# Small metabolites of Kalanchoe fedtschenkoi flowers by GC-MS

Flowers of the succulent Kalanchoe fedtschenkoi were profiled by gas chromatography-mass spectrometry after trimethylsilyl derivatization. This species uses crassulacean acid metabolism (CAM), a water-saving form of photosynthesis in which leaves fix CO2 into malic acid at night and release it for photosynthesis during the day. The flowers were collected as part of a survey of tissues alongside a day-night time course of mature leaves.

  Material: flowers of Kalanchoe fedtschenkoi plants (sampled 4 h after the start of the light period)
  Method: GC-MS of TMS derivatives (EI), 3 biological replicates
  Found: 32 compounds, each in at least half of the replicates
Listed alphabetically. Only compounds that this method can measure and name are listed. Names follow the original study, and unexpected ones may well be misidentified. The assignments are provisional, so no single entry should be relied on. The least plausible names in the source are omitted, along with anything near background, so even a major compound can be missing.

  2-Oxoglutaric acid
  alpha-Linolenic acid
  alpha-Tocopherol
  Arabitol
  beta-Sitosterol
  cis-Aconitic acid
  Citric acid
  Fructose
  Fumaric acid
  GABA
  Galactose
  Gallic acid
  Gallocatechin
  Glucose
  Glucose 1-phosphate
  Glyceric acid
  Glycerol 3-phosphate
  Isocitric lactone
  Linoleic acid
  Maleic acid
  Malic acid
  myo-Inositol
  Myo-inositol phosphate
  Palmitic acid
  Phosphate
  Pyroglutamic acid
  Ribitol
  Stearic acid
  Stigmasterol
  Succinic acid
  Sucrose
  Xylitol

The compounds detected span soluble sugars and sugar alcohols, TCA-cycle acids, fatty acids, plant sterols, tocopherol and the phenolics gallic acid and gallocatechin. Isocitric lactone is the ring-closed form of isocitric acid and mainly reflects isocitrate in the tissue.